== Fecal short-chain fatty acids in DSS-colitis mice given a probiotic from the start ==

C57BL/6J mice drank 2% dextran sulfate sodium (DSS) for five days to induce acute colitis, then plain water for five days. From the first day they were also gavaged daily with Pro4-50, a D-lactate-free probiotic mix of Lacticaseibacillus rhamnosus GG and three Bifidobacterium strains. Feces from day 10 were quantified by targeted GC-MS for short- and branched-chain fatty acids.

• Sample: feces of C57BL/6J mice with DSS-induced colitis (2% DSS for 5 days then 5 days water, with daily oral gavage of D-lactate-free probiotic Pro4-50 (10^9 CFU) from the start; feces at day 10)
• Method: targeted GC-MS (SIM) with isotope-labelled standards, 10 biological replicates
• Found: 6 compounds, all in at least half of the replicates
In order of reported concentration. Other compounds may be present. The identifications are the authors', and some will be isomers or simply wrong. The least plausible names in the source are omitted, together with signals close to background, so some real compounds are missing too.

Rank,Compound,Detected in
1,Acetic acid,10/10
2,Propionic acid,10/10
3,Butyric acid,10/10
4,2-Methylbutyric acid,10/10
5,Isovaleric acid,10/10
6,Valeric acid,8/10

Acetate is the most abundant acid, ahead of propionate and butyrate. The branched-chain acids 2-methylbutyrate and isovalerate, products of amino-acid fermentation, and valerate are minor components. Isovaleric and 2-methylbutyric acid co-elute and were quantified on separate fragment ions.